MGDG 18:2_18:3

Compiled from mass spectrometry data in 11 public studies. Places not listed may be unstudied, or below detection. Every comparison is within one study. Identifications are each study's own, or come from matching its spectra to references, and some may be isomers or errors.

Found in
root (Arabidopsis thaliana): 2 studies
shoot (Arabidopsis thaliana): 2 studies
seed (Arabidopsis thaliana): 1 study
seed (Camellia weiningensis): 1 study
shoot (Lavandula angustifolia): 1 study
feces (Mus musculus): 1 study
leaf (Nicotiana tabacum with Bacillus velezensis): 1 study
phloem (Populus tremula): 1 study
cambium (Populus tremula): 1 study
expanding xylem (Populus tremula): 1 study
mature xylem (Populus tremula): 1 study
shoot (Secale cereale): 1 study
berry (Vitis vinifera): 1 study

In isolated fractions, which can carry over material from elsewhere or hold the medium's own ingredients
flower, culture medium (Dendrobium officinale): 1 study

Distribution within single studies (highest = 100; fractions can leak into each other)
Populus tremula: mature xylem 100, phloem 65, expanding xylem 28, cambium 24

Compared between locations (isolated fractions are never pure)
Populus tremula | mature xylem vs expanding xylem | 3.7-fold higher (n=5)
Populus tremula | phloem vs cambium | 2.5-fold higher (n=5)